# SM 36:0;O2

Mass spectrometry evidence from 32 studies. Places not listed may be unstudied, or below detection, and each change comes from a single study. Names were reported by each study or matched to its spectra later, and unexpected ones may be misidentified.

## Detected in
* blood plasma (Homo sapiens) [8 studies]
* blood serum (Mus musculus) [2 studies]
* heart (Mus musculus) [2 studies]
* wing (Bombyx mori) [1 study]
* lung (Canis lupus familiaris) [1 study]
* lung (Canis lupus familiaris with Toxocara canis) [1 study]
* peripheral blood mononuclear cells (Homo sapiens) [1 study]
* iPSC-derived brain organoids (Homo sapiens) [1 study]
* heart left ventricle (Homo sapiens) [1 study]
* colorectal tumor (Homo sapiens) [1 study]
* neuroblastoma PDX-derived organoid cells (Homo sapiens) [1 study]
* HCT116 cells (Homo sapiens) [1 study]
* DLD-1 cells (Homo sapiens) [1 study]
* tear fluid (Homo sapiens) [1 study]
* N/TERT-1 cells (Homo sapiens) [1 study]
* breast milk (Homo sapiens) [1 study]
* Ramos cells (Homo sapiens) [1 study]
* feces (Homo sapiens) [1 study]
* blood serum (Homo sapiens) [1 study]
* epididymal white adipose tissue (Mus musculus) [1 study]
* liver (Mus musculus) [1 study]
* skeletal muscle (Mus musculus) [1 study]
* visceral white adipose tissue (Mus musculus) [1 study]
* embryonic stem cells (Mus musculus) [1 study]
* brown adipose tissue (Mus musculus) [1 study]
* cerebral cortex (Mus musculus) [1 study]
* colon contents (Mus musculus) [1 study]
* colon contents (Mus musculus with Trichinella spiralis) [1 study]
* blood serum (Rattus norvegicus) [1 study]
* heart (Sus scrofa) [1 study]

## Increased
* acute GVHD onset vs no GVHD (day 90), allogeneic stem cell transplant recipients, in human EDTA blood plasma from adults in HLA-identical sibling stem cell transplant pairs: 1.6× (n=26)
* transplant recipients at acute GVHD onset vs healthy sibling donors, in human EDTA blood plasma from adults in HLA-identical sibling stem cell transplant pairs: 1.8× (n=26)
* Trichinella spiralis infection (8 dpi) vs uninfected, in colon contents of male C57BL/6 mice: 9.3× (n=6)
* high-fat diet vs standard diet, wild type, in liver of adult male C57BL/6J mice: 2.2× (n=5)
* high-fat diet vs standard diet, NQO1 transgenic, in liver of adult male C57BL/6J mice: 3.2× (n=5)
* dry eye disease vs healthy, in human tear fluid collected on Schirmer strips: 3.1× (n=3)
* ApoD2 knockout vs wild type, in wings of Bombyx mori pupae at stage P3: 2.1× (n=4)